Metabolites in Cornus wilsoniana rhizosphere soil under mild karst rocky desertification (negative-mode LC-MS)

Soil was collected from the root zone of Cornus wilsoniana, a dogwood grown as an oil tree, in plantation plots of karst western Hunan classed as mildly rocky-desertified. Each sample pooled rhizosphere soil from three trees in a plot and was extracted with methanol for untargeted reverse-phase LC-MS in negative ion mode. Compounds detected may derive from roots, soil microbes or organic residues.

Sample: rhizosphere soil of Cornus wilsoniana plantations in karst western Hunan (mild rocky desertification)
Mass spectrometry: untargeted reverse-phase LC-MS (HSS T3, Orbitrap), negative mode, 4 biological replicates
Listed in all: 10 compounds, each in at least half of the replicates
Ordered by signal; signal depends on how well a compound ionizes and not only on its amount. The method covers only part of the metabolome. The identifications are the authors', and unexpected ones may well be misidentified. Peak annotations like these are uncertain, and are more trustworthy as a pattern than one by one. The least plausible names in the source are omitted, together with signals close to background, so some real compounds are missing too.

1. alpha-Linolenic acid
2. Myristic acid
3. Pentadecanoic acid
4. Malic acid
5. Fructose
6. Lignoceric acid
7. Succinic acid
8. 4-Hydroxyphenylpyruvic acid
9. Uridine
10. Deoxyguanosine

Alpha-linolenic acid is the most intense signal, with other free fatty acids, malic and succinic acid and fructose following. These are database-matched annotations from an untargeted survey.